## Metabolites annotated in rat cecal contents by positive-mode HILIC LC-MS across a stroke and herbal-treatment study

Male Sprague-Dawley rats underwent either sham surgery or middle cerebral artery occlusion with reperfusion, which models ischemic stroke. Some of the operated rats then received Xijiao Dihuang Decoction by mouth for seven days. This traditional Chinese formula combines water buffalo horn, Rehmannia root, red peony root and tree peony root bark. Cecal contents were extracted and analysed by hydrophilic-interaction chromatography with positive-ion mass spectrometry, and annotations from all groups are pooled here without amounts.

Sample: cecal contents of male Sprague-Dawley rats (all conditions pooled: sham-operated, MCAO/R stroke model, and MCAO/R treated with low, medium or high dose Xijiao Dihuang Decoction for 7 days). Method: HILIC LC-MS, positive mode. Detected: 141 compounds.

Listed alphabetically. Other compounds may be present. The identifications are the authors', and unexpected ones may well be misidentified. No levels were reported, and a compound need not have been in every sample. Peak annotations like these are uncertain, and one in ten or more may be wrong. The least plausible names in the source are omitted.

1-Methylguanine
1-Methylhistamine
1-Methylnicotinamide
2-Piperidone
4-Guanidinobutanoic acid
5-Aminopentanoic acid
Adenosine
Ala-Glu
Ala-Leu
Ala-Lys
Alanine
Arg-Ala
Arg-Gly
Arg-Phe
Arg-Pro
Aspartic acid
Betaine
Biliverdin
CAR 12:0
CAR 14:0
CAR 16:0
CAR 16:1
CAR 18:0
CAR 18:1
CAR 18:2
CAR 2:0
CAR 3:0
CAR 4:0
CAR 5:0
CAR 6:0
Cer 18:1;O2/16:0
Choline
Coproporphyrin III
Cyclo(Ala-Pro)
Cyclo(Gly-Pro)
Cyclo(His-Pro)
Cyclo(Leu-Pro)
Cytosine
Deoxyadenosine
Deoxyinosine
Dihydrothymine
Enterolactone
GABA
gamma-Glu-Gln
gamma-Glu-Glu
Glutamic acid
Glutarylcarnitine
Glycerophosphocholine
Guanine
Histamine
Histidine
HODE
Hyocholic acid
Ile-Gly
Ile-Thr
Imidazoleacetic acid
Inosine
Leu-Ala
Leu-Gln
Leu-Gly
Leu-Ile
Leu-Met
Leu-Trp
Leucine
LPC 14:0
LPC 16:0
LPC 18:0
LPC 18:1
LPC 18:2
LPC 20:4
LPE 16:1
LPE 18:0
LPE 18:1
LPE 20:4
Lys-Leu
Lys-Val
Maltose
Methionine
N-Acetylarginine
N-Acetylcadaverine
N-Acetylputrescine
N1-Methyl-2-pyridone-5-carboxamide
N5-Acetylornithine
N6,N6,N6-Trimethyllysine
NAE 18:1
NAE 18:2
Nicotinamide
Nicotinic acid
Ornithine
Paeoniflorin
Palmitamide
Palmitoleoyl ethanolamide
PC 16:0_16:1
PC 16:0_18:1
PC 16:0_18:2
PC 16:0_22:6
PC 18:0_18:2
PC 18:0_20:4
PC 18:0_22:6
PE 16:0_18:1
PE 18:0_18:2
Phe-Ala
Phe-Gly
Phe-Leu
Phenylalanine
Phenylpropionylglycine
Pro-Ala
Pro-Glu
Pro-His
Pro-Hyp
Pro-Leu
Pro-Pro
Proline
Pyridoxamine
Pyropheophorbide a
Riboflavin
Ser-Gln
Serotonin
SM 34:1;O2
SPB 18:0;O2
Stachydrine
Stigmasterol
Taurocholic acid
Thiamine
Thr-Hyp
Threonine
Trigonelline
Tryptamine
Tryptophan
Tyr-Ile
Tyr-Val
Tyramine
Tyrosine
Urobilin
Urocanic acid
Val-Arg
Val-Gly
Val-Met
Val-Phe
Val-Pro
Valine

Many short peptides and cyclic dipeptides appear, along with a series of acylcarnitines and bile pigments such as urobilin and biliverdin. Paeoniflorin is also among the names; it is a monoterpene glycoside characteristic of peony roots, which are ingredients of the decoction. Plant-derived compounds such as stachydrine, trigonelline, stigmasterol and pyropheophorbide a, a chlorophyll breakdown product, probably reflect the chow.